**Central carbon and energy metabolites in wild-type Candida albicans cells grown on glucose**

Wild-type Candida albicans (strain SC5314) cells were grown in synthetic YNB medium with 2% glucose at 30 °C for 12 hours, washed and extracted. A targeted LC-MS/MS panel covered glycolytic and TCA-cycle intermediates, adenine and guanine nucleotides, redox cofactors and acyl-CoAs. This strain is the parent for the ATP synthase δ-subunit mutants studied in the same work.

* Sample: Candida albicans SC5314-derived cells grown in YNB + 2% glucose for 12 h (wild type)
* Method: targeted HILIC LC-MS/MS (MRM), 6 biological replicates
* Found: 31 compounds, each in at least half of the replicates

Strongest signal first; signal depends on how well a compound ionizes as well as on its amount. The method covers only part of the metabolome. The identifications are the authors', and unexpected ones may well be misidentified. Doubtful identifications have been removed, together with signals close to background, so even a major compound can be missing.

Malic acid; Glucose 6-phosphate; Fructose 6-phosphate; AMP; ADP; Dihydroxyacetone phosphate; Succinic acid; ATP; NAD+; Phosphoenolpyruvic acid; Lactic acid; Citric acid; Fructose 1,6-bisphosphate; Fumaric acid; GMP; 2-Oxoglutaric acid.
cis-Aconitic acid; 3-Phosphoglyceric acid; Thiamine pyrophosphate; GDP; NADP+; cAMP; FMN; Isocitric acid; NADH; Acetyl-CoA; GTP; Oxaloacetic acid; Pyruvic acid; NADPH; Succinyl-CoA.

AMP and ADP exceeding ATP may partly reflect nucleotide breakdown during the aqueous freeze-thaw extraction.